## Lipid mediators in mouse bronchoalveolar lavage fluid 7 days after low-dose influenza A PR8 infection versus mock

C57BL/6 mice were infected intranasally with 200 PFU of influenza A/Puerto Rico/8/34 (PR8), a mouse-adapted H1N1 strain. Bronchoalveolar lavage fluid was collected 7 days later, around the peak of lung inflammation in this model. Mock-infected mice lavaged at day 18 serve as the comparison. Free fatty acids and their oxygenated products were measured by targeted LC-MS/MS.

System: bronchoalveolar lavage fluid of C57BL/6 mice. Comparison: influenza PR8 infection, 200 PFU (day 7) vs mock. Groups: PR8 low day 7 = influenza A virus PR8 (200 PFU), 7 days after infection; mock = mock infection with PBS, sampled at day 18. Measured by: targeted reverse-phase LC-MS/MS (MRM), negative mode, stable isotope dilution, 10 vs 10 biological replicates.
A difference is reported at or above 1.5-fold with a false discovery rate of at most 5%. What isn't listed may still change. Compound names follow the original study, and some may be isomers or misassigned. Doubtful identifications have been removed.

Of 51 compounds compared, 30 were higher and 2 lower in “PR8 low day 7” than in “mock”.

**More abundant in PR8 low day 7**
Adrenic acid: 12-fold, 10/10 agree, q=3e-10; 11,12-DiHETrE: 7.3-fold, 10/10 agree, q=0.0001; 19,20-DiHDPA: 6.1-fold, 10/10 agree, q=8e-06; 14,15-DiHETrE: 6.1-fold, 10/10 agree, q=0.0001; 17-HDoHE: 5.3-fold, 10/10 agree, q=0.0004; 20-HDoHE: 5.2-fold, 10/10 agree, q=0.001; 9,10-EpOME: 4.9-fold, 9/10 agree, q=0.0003; 13-OxoODE: 4.4-fold, 10/10 agree, q=0.0001; tetranor-12R-HETE: 4.3-fold, 9/10 agree, q=0.004; 4-HDoHE: 4-fold, 10/10 agree, q=0.0004; 13-HODE: 3.9-fold, 10/10 agree, q=0.001; 12,13-EpOME: 3.7-fold, 9/10 agree, q=0.0005; 13-HOTrE: 3.7-fold, 9/10 agree, q=0.03; Arachidonic acid: 3.6-fold, 10/10 agree, q=8e-06; 12,13-DiHOME: 3.6-fold, 8/9 agree, q=0.0004; 5,6-EET: 3.6-fold, 10/10 agree, q=0.01; 9,10-DiHOME: 3.5-fold, 9/10 agree, q=0.0003; 9-HODE: 3.4-fold, 10/10 agree, q=0.0004; 13-HDoHE: 3.1-fold, 10/10 agree, q=0.0003; 14-HDoHE: 2.8-fold, 10/10 agree, q=0.02; 10-HDoHE: 2.8-fold, 10/10 agree, q=0.02; 13,14-Dihydro-15-keto-PGE2: 2.6-fold, 9/10 agree, q=0.01; 15-HETrE: 2.5-fold, 10/10 agree, q=0.002; 16-HDoHE: 2.4-fold, 10/10 agree, q=0.04; 8-HETE: 2.2-fold, 10/10 agree, q=0.01; 9-HOTrE: 2-fold, 10/10 agree, q=0.007; 15-HETE: 1.9-fold, 10/10 agree, q=0.02; Prostaglandin E2: 1.7-fold, 10/10 agree, q=0.02.
11-HETE: 1.7-fold, 10/10 agree, q=0.03; 14,15-EET: 1.6-fold, 10/10 agree, q=0.03.

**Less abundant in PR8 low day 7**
LTB4: 10-fold, 10/10 agree, q=0.0001; Prostaglandin A2: 3.8-fold, 8/9 agree, q=0.005.

Many pathways rise together. These include soluble epoxide hydrolase products of cytochrome P450 epoxides (11,12- and 14,15-DiHETrE, 19,20-DiHDPA, the DiHOMEs), the EpOMEs, linoleate oxidation products (9- and 13-HODE, 13-OxoODE) and several DHA-derived HDoHEs. LTB4 and PGA2 are lower than in mock. Injured lungs leak plasma into the airspaces, so part of the increase may come from exudate rather than local synthesis.